== CAR 22:1 ==

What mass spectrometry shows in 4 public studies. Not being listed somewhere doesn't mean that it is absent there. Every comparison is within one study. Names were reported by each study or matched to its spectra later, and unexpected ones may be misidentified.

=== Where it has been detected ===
  liver (Mus musculus); 2 studies
  colon (Macaca fascicularis); 1 study
  skeletal muscle (Mus musculus); 1 study
  blood serum (Mus musculus); 1 study
  visceral white adipose tissue (Mus musculus); 1 study
  heart (Sus scrofa); 1 study